Fecal anionic metabolites in mouse DSS colitis versus untreated controls

Colitis was induced in C57BL/6J mice with 2% dextran sulfate sodium in the drinking water for 5 days, followed by 5 days of plain water. DSS is toxic to the colonic epithelium and produces ulceration, bleeding and diarrhoea. Feces taken on day 10 were compared with those of mice that drank only water, using targeted negative-mode HILIC mass spectrometry.

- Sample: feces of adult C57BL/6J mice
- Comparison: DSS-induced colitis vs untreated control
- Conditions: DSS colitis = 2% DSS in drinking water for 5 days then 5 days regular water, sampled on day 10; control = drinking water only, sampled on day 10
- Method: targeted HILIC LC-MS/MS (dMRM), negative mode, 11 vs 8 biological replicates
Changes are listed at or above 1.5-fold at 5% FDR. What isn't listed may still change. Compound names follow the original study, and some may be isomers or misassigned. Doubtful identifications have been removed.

Of 57 compounds tested, 8 were higher and 12 lower in “DSS colitis” than in “control”.

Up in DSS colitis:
{"name": "Quinic acid", "fold": "5.5-fold", "replicates_agreeing": "10/11"}
{"name": "Aspartic acid", "fold": "4.9-fold", "replicates_agreeing": "11/11"}
{"name": "Cytidine", "fold": "3.8-fold", "replicates_agreeing": "9/11"}
{"name": "Threonine", "fold": "3.7-fold", "replicates_agreeing": "11/11"}
{"name": "Gluconic acid", "fold": "3.6-fold", "replicates_agreeing": "10/11"}
{"name": "N-Acetylleucine", "fold": "2-fold", "replicates_agreeing": "10/11"}
{"name": "2-Hydroxybutyric acid", "fold": "1.9-fold", "replicates_agreeing": "11/11"}
{"name": "Lactic acid", "fold": "1.8-fold", "replicates_agreeing": "11/11"}

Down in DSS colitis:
{"compound": "Hydroquinone", "fold": "8.1-fold", "replicates_agreeing": "11/11"}
{"compound": "N-Acetylproline", "fold": "6-fold", "replicates_agreeing": "11/11"}
{"compound": "Suberic acid", "fold": "4.2-fold", "replicates_agreeing": "11/11"}
{"compound": "FAD", "fold": "3.9-fold", "replicates_agreeing": "10/11"}
{"compound": "Pyridoxal", "fold": "2.3-fold", "replicates_agreeing": "11/11"}
{"compound": "Pyridoxine", "fold": "2.2-fold", "replicates_agreeing": "10/11"}
{"compound": "Cysteic acid", "fold": "2.2-fold", "replicates_agreeing": "11/11"}
{"compound": "dTMP", "fold": "1.8-fold", "replicates_agreeing": "10/11"}
{"compound": "N-Acetylglutamic acid", "fold": "1.8-fold", "replicates_agreeing": "11/11"}
{"compound": "Glyceric acid", "fold": "1.8-fold", "replicates_agreeing": "11/11"}
{"compound": "Uracil", "fold": "1.7-fold", "replicates_agreeing": "9/11"}
{"compound": "2-Oxoglutaric acid", "fold": "1.5-fold", "replicates_agreeing": "11/11"}

Quinic acid, probably from plant material in the chow, rises most, together with aspartic acid, threonine, cytidine and lactic acid. B6 vitamers (pyridoxal, pyridoxine), FAD and dTMP fall, which fits a disturbed microbial community. Colitic feces carry blood, mucus and shed epithelium, and lactate is measured as the D and L forms together.